# TG 16:1_18:1_18:2

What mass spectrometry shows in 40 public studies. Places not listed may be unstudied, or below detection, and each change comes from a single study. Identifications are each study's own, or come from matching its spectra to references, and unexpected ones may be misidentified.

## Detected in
- liver (Mus musculus): 5 studies
- blood plasma (Mus musculus): 2 studies
- heart (Mus musculus): 2 studies
- coelomic fluid (Azumapecten farreri): 1 study
- BmN cells (Bombyx mori): 1 study
- liver (Canis lupus familiaris): 1 study
- lung (Canis lupus familiaris): 1 study
- lung (Canis lupus familiaris with Toxocara canis): 1 study
- whole adult (Drosophila melanogaster): 1 study
- HCT116 cells (Homo sapiens): 1 study
- iPSC-derived brain organoids (Homo sapiens): 1 study
- breast cancer cell lines (Homo sapiens): 1 study
- LIM1215 cells (Homo sapiens): 1 study
- HEC-1-B cells (Homo sapiens): 1 study
- cortical organoids (Homo sapiens): 1 study
- blood plasma (Homo sapiens): 1 study
- meningioma (Homo sapiens): 1 study
- HepG2 cells (Homo sapiens): 1 study
- blood serum (Homo sapiens): 1 study
- OVCAR-8 cells (Homo sapiens): 1 study
- 786-O cells (Homo sapiens): 1 study
- PANC-1 cells (Homo sapiens): 1 study
- SW1990 cells (Homo sapiens): 1 study
- gastrocnemius muscle (Mus musculus): 1 study
- skin wound (Mus musculus): 1 study
- spleen B cells (Mus musculus): 1 study
- skin (Mus musculus): 1 study
- colon (Mus musculus): 1 study
- C2C12 cells (Mus musculus): 1 study
- hepatocytes (Mus musculus): 1 study
- milk (Mus musculus): 1 study
- renal proximal tubule cells (Mus musculus): 1 study
- brain (Mus musculus): 1 study
- skeletal muscle satellite cells (Ovis aries): 1 study
- backfat (Sus scrofa): 1 study
- liver (Sus scrofa): 1 study
- larva (Tenebrio molitor): 1 study

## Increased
- palmitate (0.25 mM, 24 h) vs untreated [human HepG2 hepatoma cells]: 2.8x (n=3)
- hepatocyte PGC-1α4 overexpression vs Alb-Cre control, females on MASLD diet [liver of female mice fed a high-fat, high-fructose, cholesterol-rich diet]: 1.9x (n=10)
- maternal MASLD with impaired litters vs control dams [early milk (lactation days 1-3 composite) of mouse dams]: 1.5x (n=17)
- maternal MASLD with resilient litters vs control dams [early milk (lactation days 1-3 composite) of mouse dams]: 1.6x (n=18)

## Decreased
- ECI2 overexpression vs negative control vector [human HCT116 colorectal cancer cells]: 1.8x (n=3)
- JTC801 (3.5 µM, 12 h) vs untreated [human SW1990 pancreatic cancer cells]: 3.5x (n=6)
- Acaca deficiency vs control, day 8 after LCMV infection [donor T follicular helper cells sorted from spleens of mouse recipients 8 days after LCMV infection]: 2.3x (n=4)